Octadecyl caffeate

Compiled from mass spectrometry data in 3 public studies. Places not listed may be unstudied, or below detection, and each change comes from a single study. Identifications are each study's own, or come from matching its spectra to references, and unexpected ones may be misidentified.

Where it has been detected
  root (Arabidopsis thaliana) | 2 studies
  seed (Arabidopsis thaliana) | 1 study
  shoot (Arabidopsis thaliana) | 1 study